Title: PE P-36:3

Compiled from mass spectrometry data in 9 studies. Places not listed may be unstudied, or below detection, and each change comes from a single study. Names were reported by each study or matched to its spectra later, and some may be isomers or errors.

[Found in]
  skeletal muscle (Homo sapiens): 1 study
  heart left ventricle (Homo sapiens): 1 study
  breast milk (Homo sapiens): 1 study
  blood plasma (Homo sapiens): 1 study
  monocyte-derived macrophages (Homo sapiens with Mycobacterium tuberculosis): 1 study
  gastrocnemius muscle (Mus musculus): 1 study
  heart (Mus musculus): 1 study
  brown adipose tissue (Mus musculus): 1 study
  cerebral cortex (Mus musculus): 1 study